**Metabolites of Oldenlandia diffusa flowers (negative-mode targeted LC-MS/MS)**

Oldenlandia diffusa (also called Hedyotis diffusa) is a Rubiaceae herb widely used in traditional Chinese medicine. Its flowers were collected during flowering from plantation-grown plants, with each sample pooled from several plants. Freeze-dried tissue was extracted in 70% methanol and analysed by widely targeted MRM LC-MS/MS in negative ion mode.

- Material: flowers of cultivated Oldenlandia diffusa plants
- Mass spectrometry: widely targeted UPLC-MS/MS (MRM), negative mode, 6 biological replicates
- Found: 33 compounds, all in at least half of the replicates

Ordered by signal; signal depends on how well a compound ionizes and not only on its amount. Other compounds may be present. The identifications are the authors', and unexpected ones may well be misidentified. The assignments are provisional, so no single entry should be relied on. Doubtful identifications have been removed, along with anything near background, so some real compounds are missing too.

- 1-O-p-Coumaroyl-beta-D-glucose
- Ferulic acid (tentative)
- Asperulosidic acid
- Isochlorogenic acid B
- Deacetylasperulosidic acid
- Isoquercitrin
- Cryptochlorogenic acid
- Coumaroylquinic acid
- Ursolic acid (tentative)
- 4-Hydroxybenzoic acid glucoside
- Monotropein
- Deacetylasperuloside
- Rubiadin
- Loganic acid
- 1-O-Vanilloylglucose
- 5-p-Coumaroylquinic acid
- 2-Hydroxy-3-methylanthraquinone
- Caffeic acid
- Kaempferol 3-sophoroside
- 4-Hydroxybenzoic acid
- 6-O-p-Coumaroylscandoside methyl ester
- 1-(4-Hydroxybenzoyl)glucose
- Geniposidic acid
- Rutin
- Vanillic acid
- Sinapic acid
- 4-Hydroxybenzaldehyde
- Protocatechuic acid (tentative)
- Quinolinic acid
- Phenylacetic acid
- Phosphoethanolamine
- Syringic acid
- Asperulosidic acid methyl ester

Hydroxycinnamic acid derivatives lead, with 1-O-p-coumaroyl glucose and tentatively assigned ferulic acid at the top, and caffeoylquinic acids also high. Iridoid glycosides such as asperulosidic and deacetylasperulosidic acid and the flavonol glycoside isoquercitrin are also prominent. Ranks reflect MRM signal, which differs in response between compounds.